## alpha-Solanine

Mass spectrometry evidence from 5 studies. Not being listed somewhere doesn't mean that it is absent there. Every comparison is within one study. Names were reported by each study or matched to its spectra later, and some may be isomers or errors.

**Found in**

* leaf (Solanum tuberosum) | 3 studies
* tuber (Solanum tuberosum) | 1 study
* shoot (Solanum tuberosum) | 1 study
* leaf (Solanum tuberosum with Phytophthora infestans) | 1 study

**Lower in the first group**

* P. infestans 96 hpi vs before inoculation, susceptible cultivar Favorita [leaves of potato (Solanum tuberosum) plantlets]: 1.9× (n=6)